**2-Methylbutyric acid**

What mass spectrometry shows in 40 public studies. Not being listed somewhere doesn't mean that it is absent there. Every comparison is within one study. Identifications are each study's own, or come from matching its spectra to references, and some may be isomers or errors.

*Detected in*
feces (Homo sapiens)  8 studies
feces (Mus musculus)  7 studies
blood serum (Homo sapiens)  3 studies
blood plasma (Homo sapiens)  3 studies
blood serum (Mus musculus)  2 studies
blood plasma (Mus musculus)  2 studies
feces (Ailuropoda melanoleuca)  1 study
cultured cells (Bacteria)  1 study
jejunum (Bos grunniens)  1 study
jejunum (Bos grunniens with Escherichia coli)  1 study
jejunum (Bos grunniens with Escherichia coli with Pediococcus pentosaceus)  1 study
blood serum (Bos taurus)  1 study
beer residue (Hordeum vulgare with Triticum dicoccon)  1 study
hepatocellular carcinoma (Mus musculus)  1 study
feces (Mus musculus with Limosilactobacillus fermentum)  1 study
feces (Mus musculus with Lacticaseibacillus rhamnosus with Bifidobacterium animalis with Bifidobacterium breve with Bifidobacterium longum)  1 study
stomach (Mus musculus)  1 study
blood plasma (Ovis aries)  1 study
colonic contents (Ovis aries)  1 study
blood serum (Rattus norvegicus)  1 study
cultured cells (Staphylococcus aureus)  1 study
colon contents (Sus scrofa)  1 study
jejunum (Sus scrofa)  1 study
fruiting body (Tremella fuciformis)  1 study

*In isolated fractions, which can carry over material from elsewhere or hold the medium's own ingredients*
gastric cancer organoids, culture medium (Homo sapiens)  1 study
cultured cells, culture medium (Rhizopus microsporus)  1 study

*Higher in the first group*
feces of C57BL/6J mice with DSS-induced colitis | probiotic Pro4-50 from start vs no probiotic, both with DSS colitis | 5.5x (n=7)
feces of male BALB/c mice | paeonol 100 mg/kg vs vehicle, both with 3% DSS colitis | 6.5x (n=8)

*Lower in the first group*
feces of female C57BL/6J mice | vancomycin vs saline, day 7 | 130x (n=5)
feces of female C57BL/6J mice | levofloxacin vs saline, day 7 | 19x (n=5)
feces of female C57BL/6J mice | linezolid vs saline, day 7 | 74x (n=5)
human feces | infants vs their mothers | 4.9x (n=65)